**Deoxynivalenol versus water on spikelets of a near-isogenic wheat line (Triticum aestivum) after 96 h**

This comparison looks at wheat ears four days after deoxynivalenol (DON) or water was applied to ten central spikelets at flowering. DON is a Fusarium trichothecene that inhibits ribosomal protein synthesis. The line is a near-isogenic derivative of a resistant and a susceptible parent, differing in the head blight resistance loci Fhb1 and Qfhs.ifa-5A. The whole treated ear section was profiled by GC-MS for primary metabolites.

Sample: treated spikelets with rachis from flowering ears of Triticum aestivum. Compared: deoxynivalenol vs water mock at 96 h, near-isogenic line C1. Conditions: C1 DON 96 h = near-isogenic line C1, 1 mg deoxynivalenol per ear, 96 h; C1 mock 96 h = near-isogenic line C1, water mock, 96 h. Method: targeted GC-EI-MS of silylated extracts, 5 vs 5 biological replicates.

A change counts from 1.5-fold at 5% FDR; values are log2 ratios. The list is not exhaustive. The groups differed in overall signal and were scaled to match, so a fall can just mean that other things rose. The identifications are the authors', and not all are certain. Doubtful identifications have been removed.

Of 45 compounds tested, 7 were higher and 2 lower in “C1 DON 96 h” than in “C1 mock 96 h”.

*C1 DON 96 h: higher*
Tyrosine: +1.7, 5/5 agree; Lysine: +1.3, 5/5 agree; Cysteine: +1.2, 5/5 agree; Phenylalanine: +1.2, 5/5 agree; Putrescine: +1.2, 5/5 agree; Tryptophan: +0.7, 5/5 agree; Isoleucine: +0.6, 5/5 agree.

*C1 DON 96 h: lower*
Mannitol: -1.2, 4/4 agree; Urea: -0.9, 5/5 agree.

Tyrosine shows the largest increase, with phenylalanine, tryptophan, lysine, cysteine, putrescine and isoleucine also higher. Mannitol and urea are lower.